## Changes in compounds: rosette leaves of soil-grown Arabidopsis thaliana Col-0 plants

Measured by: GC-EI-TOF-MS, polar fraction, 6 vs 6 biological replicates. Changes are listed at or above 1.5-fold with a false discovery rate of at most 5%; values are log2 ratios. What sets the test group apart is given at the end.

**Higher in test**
Raffinose: +2.9, 6/6 agree; Proline: +2.4, 6/6 agree; Galactinol: +2.2, 6/6 agree; Threonine: +1.9, 6/6 agree; Glycine: +1.8, 6/6 agree; Putrescine: +1.5, 6/6 agree; Valine: +1.2, 6/6 agree; Phenylalanine: +0.9, 6/6 agree; Sucrose: +0.8, 6/6 agree; Erythronic acid: +0.6, 6/6 agree.

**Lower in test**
Fumaric acid: -4.4, 6/6 agree; Phosphate: -2.6, 6/6 agree; Succinic acid: -2.3, 6/6 agree; Malic acid: -2.2, 6/6 agree; cis-Aconitic acid: -1.3, 6/6 agree; Stearic acid: -1.1, 6/6 agree; Citric acid: -1.0, 6/6 agree; Palmitic acid: -0.9, 6/6 agree.

The two groups: stepwise acclimation to 50 mM NaCl vs no added salt. Arabidopsis thaliana Col-0 plants in potting soil were irrigated with nutrient solution whose NaCl content was raised in 4-day steps (10, 25, then 50 mM) and held at 50 mM until harvest. Controls received no added NaCl. Rosette-leaf polar metabolites were profiled by GC-TOF-MS.

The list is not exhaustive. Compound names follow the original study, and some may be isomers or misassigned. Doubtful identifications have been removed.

Proline, the classic osmoprotectant, rises strongly, alongside raffinose, galactinol, glycine, threonine, putrescine and sucrose. Tricarboxylic acid cycle acids and phosphate decline, fumaric acid most steeply.